**Small molecules in freshly cooked low-temperature pork sausage (negative-mode LC-MS)**

These are freshly cooked sausages made from about 95% minced pork belly (roughly three parts fat to one part skin), with salt, starch, sugar and ice water. The mix was stuffed into natural porcine casings and steamed to a core temperature of 74 °C, with no preservatives added. Whole sausage was extracted with acidified methanol and analysed by reversed-phase liquid chromatography–tandem mass spectrometry in negative ion mode, with compounds annotated by spectral library matching.

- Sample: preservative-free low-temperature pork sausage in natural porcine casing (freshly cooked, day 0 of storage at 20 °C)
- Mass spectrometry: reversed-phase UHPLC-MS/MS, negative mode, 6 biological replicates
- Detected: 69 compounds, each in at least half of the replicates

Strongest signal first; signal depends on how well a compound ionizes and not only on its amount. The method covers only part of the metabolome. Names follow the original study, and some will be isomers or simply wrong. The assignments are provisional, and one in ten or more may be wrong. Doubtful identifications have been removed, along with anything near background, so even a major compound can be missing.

- Linoleic acid
- Oleic acid
- Palmitoleic acid
- Arachidonic acid
- 9-HODE
- Glucose
- Lactic acid
- Glutamic acid
- Dihomo-gamma-linolenic acid
- Glucose 6-phosphate
- Citric acid
- LPC 18:2
- Caprylic acid
- Myristoleic acid
- LPE 18:0
- 5-Aminopentanoic acid
- Carnosine
- Pyrophosphate
- Pentadecanoic acid
- Threonic acid
- 3-Phosphoglyceric acid
- Ribulose 5-phosphate
- Xanthine
- Fructose
- Taurine
- Sedoheptulose 7-phosphate
- LPI 20:4
- Proline
- LPA 16:0
- Phosphoenolpyruvic acid
- Malonic acid
- 3-Hydroxyanthranilic acid
- Leu-Val
- Azelaic acid
- Glycerophosphoinositol
- Ornithine
- Leu-Leu
- LPA 18:2
- LPA 18:1
- Sphingosine
- LPE 16:0
- Gly-Pro
- AMP
- Leu-Asn
- Glycerol 3-phosphate
- Pro-Gln
- Leu-Gln
- UMP
- 6-Phosphogluconic acid
- Val-Ser
- GMP
- Phe-Phe
- gamma-Glu-Leu
- Lys-Val
- LPA 18:0
- UDP
- Tyr-Phe
- Lys-Leu
- Thr-Asp
- S-Adenosylhomocysteine
- Hydrocinnamic acid
- Xanthosine 5'-monophosphate
- FA 22:2
- Tyr-Thr
- Leu-Trp
- Val-Trp
- Asp-Asp
- Val-Val
- Trp-Phe

Free fatty acids give the strongest signals, led by linoleic, oleic, palmitoleic and arachidonic acid, as expected for a fat-rich pork belly product. Intensities in negative-mode electrospray depend on how readily each compound ionizes as well as on how much is present, so ranks between compound classes are only approximate. The six replicates come from five production batches, so they are not all independent.